Metabolite levels in rice grains from superior and inferior spikelets under field warming at 15 and 30 days after flowering

Field plots of rice were warmed during grain filling, by about 2 °C during the day and 4 °C at night, and compared with ambient plots. Dehulled grains from early-filling superior spikelets and later-filling inferior spikelets were sampled 15 and 30 days after flowering and profiled by untargeted liquid chromatography–mass spectrometry in negative ion mode.

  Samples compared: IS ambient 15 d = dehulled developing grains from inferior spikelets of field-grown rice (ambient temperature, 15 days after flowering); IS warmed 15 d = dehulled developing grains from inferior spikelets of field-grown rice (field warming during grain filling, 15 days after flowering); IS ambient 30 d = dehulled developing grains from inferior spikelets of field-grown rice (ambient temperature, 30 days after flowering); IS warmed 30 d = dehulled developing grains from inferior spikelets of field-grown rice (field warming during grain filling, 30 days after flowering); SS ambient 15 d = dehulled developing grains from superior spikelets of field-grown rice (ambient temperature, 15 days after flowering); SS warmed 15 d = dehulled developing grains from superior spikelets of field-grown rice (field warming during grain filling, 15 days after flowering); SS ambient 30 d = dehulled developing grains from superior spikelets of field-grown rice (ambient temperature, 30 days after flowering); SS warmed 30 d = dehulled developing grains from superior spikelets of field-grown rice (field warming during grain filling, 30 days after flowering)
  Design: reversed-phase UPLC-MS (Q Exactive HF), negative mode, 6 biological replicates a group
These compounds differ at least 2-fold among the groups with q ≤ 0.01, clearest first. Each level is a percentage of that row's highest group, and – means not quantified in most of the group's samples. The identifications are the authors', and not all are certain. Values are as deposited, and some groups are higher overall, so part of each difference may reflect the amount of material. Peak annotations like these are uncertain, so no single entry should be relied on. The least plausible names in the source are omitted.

name	IS ambient 15 d	IS warmed 15 d	IS ambient 30 d	IS warmed 30 d	SS ambient 15 d	SS warmed 15 d	SS ambient 30 d	SS warmed 30 d
Sedoheptulose 7-phosphate	62	48	6	3	100	32	2	2
12-Hydroxyjasmonic acid	100	5	6	3	83	4	8	4
LPI 18:3	100	47	7	8	61	29	6	6
Ketoleucine	93	81	21	15	100	41	9	10
N-Acetylglutamic acid	15	84	70	97	40	100	75	77
2-Oxoglutaric acid	74	37	13	19	100	35	11	19
Threonine	81	100	29	23	67	63	20	15
Glycerol 3-phosphate	90	97	24	18	100	55	19	14
2'-Deoxymugineic acid	4	22	25	84	29	23	51	100
Allantoin	4	6	13	60	4	6	56	100
Glycerophosphoethanolamine	14	90	80	61	59	100	75	43
Fumaric acid	96	100	51	30	85	73	26	18
Malic acid	94	100	53	37	85	74	30	22
Fructose 6-phosphate	58	62	39	29	100	52	36	22
Salicylic acid	87	88	32	25	100	63	33	26
Succinic acid	84	95	49	35	100	78	34	19
4-Hydroxycinnamic acid	31	29	100	61	36	25	61	45
Isovitexin	25	100	49	33	51	73	55	36
Raffinose	9	10	16	76	14	11	94	100
Threonic acid	100	71	33	22	77	50	31	18
Serine	91	100	27	38	77	71	28	21
9,12,13-Trihydroxy-15-octadecenoic acid	40	44	39	64	34	26	77	100
Histidine	61	100	33	39	66	74	28	29
9,10-DiHOME	34	46	53	77	34	30	87	100
LPG 18:1	55	100	34	39	80	97	35	38
Glucose 6-phosphate	62	68	36	21	100	53	25	15
LPE 18:0	20	57	52	100	39	55	75	87
Aspartic acid	49	100	68	97	34	83	85	90
12,13-DiHOME	39	65	79	100	47	52	87	97
Uridine	71	100	66	63	95	79	72	38
Pantothenic acid	40	82	84	100	64	79	99	82
Vanillic acid	71	79	41	78	63	65	39	100
Isoschaftoside	32	64	84	94	44	89	94	100
FMN	100	83	32	26	78	72	25	21
cis-Aconitic acid	47	67	70	93	48	59	62	100
9,10-EpOME	51	59	100	55	51	49	83	54
2-Oxobutanoic acid	100	81	41	58	83	58	52	60
12-OPDA	80	68	65	67	65	37	100	83
Glyceric acid	48	83	100	75	66	79	90	53

Sugar phosphates (sedoheptulose 7-phosphate, glucose and fructose 6-phosphate), 2-oxoglutaric acid and the citric acid cycle acids malate, fumarate and succinate are highest at 15 days and fall by 30 days in both spikelet types. Allantoin instead rises towards 30 days, most of all in warmed grains. Raffinose also rises, strongly in warmed inferior grains and in superior grains at both temperatures. 12-Hydroxyjasmonic acid is high only in ambient grains at 15 days and low in warmed grains at that stage.